== Tyr-Asp ==

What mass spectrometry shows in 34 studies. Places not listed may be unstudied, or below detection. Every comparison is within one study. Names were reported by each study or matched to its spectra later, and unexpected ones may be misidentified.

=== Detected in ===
  liver (Eleutheronema tetradactylum)	2 studies
  feces (Homo sapiens)	2 studies
  liver (Mus musculus)	2 studies
  feces (Mus musculus)	2 studies
  salivary gland (Aedes aegypti)	1 study
  cultured cells (Alexandrium pacificum)	1 study
  root (Arabidopsis thaliana)	1 study
  fruiting body (Auricularia heimuer)	1 study
  cultured cells (Bacillus siamensis)	1 study
  intestine (Eleutheronema tetradactylum)	1 study
  cultured cells (Escherichia coli)	1 study
  cecal contents (Gallus gallus)	1 study
  jejunal contents (Gallus gallus)	1 study
  blood plasma (Homo sapiens)	1 study
  diabetic foot ulcer (Homo sapiens with Staphylococcus aureus)	1 study
  A2780/DDP cells (Homo sapiens)	1 study
  tumor-associated macrophages (Mus musculus)	1 study
  hepatocellular carcinoma (Mus musculus)	1 study
  intestinal contents (Mus musculus)	1 study
  intestinal contents (Mus musculus with Escherichia coli)	1 study
  colon contents (Mus musculus)	1 study
  bone marrow-derived macrophages (Mus musculus)	1 study
  longissimus dorsi muscle (Ovis aries)	1 study
  gill (Penaeus vannamei)	1 study
  leaf (Piper sarmentosum)	1 study
  flower (Piper sarmentosum)	1 study
  fruit (Piper sarmentosum)	1 study
  root (Piper sarmentosum)	1 study
  stem (Piper sarmentosum)	1 study
  intestine (Seriola dumerili)	1 study
  anther (Triticum aestivum with Fusarium graminearum)	1 study

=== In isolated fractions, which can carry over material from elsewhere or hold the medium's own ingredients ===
  cell suspension culture, soluble fraction (Arabidopsis thaliana)	1 study
  cultured cells, culture medium (Enterococcus faecium)	1 study
  cultured cells, culture medium (Saccharomyces cerevisiae)	1 study
  cultured cells, culture medium (Saccharomyces cerevisiae with Weissella confusa)	1 study
  cultured cells, culture medium (Weissella confusa)	1 study

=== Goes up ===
  Fusarium graminearum co-culture 24 h vs 0 h — anthers of Triticum aestivum plants at flowering — 3.8× (n=3)
  Sphingomonas paucimobilis-conditioned vs uninoculated LB medium — LB broth culture supernatant for Sphingomonas paucimobilis — 2.5× (n=3)
  high vs low responders to metformin — feces of people taking metformin — 3.4× (n=23)

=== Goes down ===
  cisplatin (10 µM, 24 h) vs control — cisplatin-resistant human A2780/DDP ovarian cancer cells — 3.7× (n=3)
  Weissella confusa-conditioned medium vs fresh YPDM — culture supernatant of Saccharomyces cerevisiae F23 — 2.9× (n=3)